TG 20:1_36:1

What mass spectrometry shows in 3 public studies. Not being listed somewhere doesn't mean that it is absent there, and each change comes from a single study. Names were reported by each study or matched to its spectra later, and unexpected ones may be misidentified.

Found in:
- N/TERT-1 cells (Homo sapiens) | 1 study
- 786-O xenograft tumor (Homo sapiens with Mus musculus) | 1 study
- EO771 cells (Mus musculus) | 1 study